Field warming and metabolites in rice inferior-spikelet grains at 30 days after flowering

Rice was grown under field warming during grain filling, by about 2 °C during the day and 4 °C at night, or at ambient temperature. Dehulled grains from the slower-filling inferior spikelets were sampled 30 days after flowering, late in grain filling, and analysed by untargeted liquid chromatography–mass spectrometry.

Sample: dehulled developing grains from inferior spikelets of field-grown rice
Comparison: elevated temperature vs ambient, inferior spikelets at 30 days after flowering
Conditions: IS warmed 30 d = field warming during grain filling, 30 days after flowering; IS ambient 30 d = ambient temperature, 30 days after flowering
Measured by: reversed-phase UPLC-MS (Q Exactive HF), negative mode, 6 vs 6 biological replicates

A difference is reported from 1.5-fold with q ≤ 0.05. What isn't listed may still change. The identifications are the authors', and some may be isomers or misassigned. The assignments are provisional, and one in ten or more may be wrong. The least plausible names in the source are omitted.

Of 57 compounds tested, 5 were higher and 5 lower in “IS warmed 30 d” than in “IS ambient 30 d”.

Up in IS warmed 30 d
Allantoin: 3.5x, 5/6 agree; Raffinose: 3.2x, 6/6 agree; 2'-Deoxymugineic acid: 2.9x, 6/6 agree; Vanillic acid: 1.8x, 6/6 agree; LPE 18:0: 1.7x, 6/6 agree.

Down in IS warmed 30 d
9,10-EpOME: 1.8x, 6/6 agree; 12-Hydroxyjasmonic acid: 1.7x, 6/6 agree; Sedoheptulose 7-phosphate: 1.7x, 6/6 agree; Fumaric acid: 1.6x, 6/6 agree; 4-Hydroxycinnamic acid: 1.6x, 6/6 agree.

Raffinose, an oligosaccharide associated with stress protection, and the nitrogen-rich ureide allantoin were higher in warmed grains, as was 2'-deoxymugineic acid. Sedoheptulose 7-phosphate and fumaric acid were lower. Several of these compounds also change between early and late grain filling, so accelerated maturation under warming may contribute.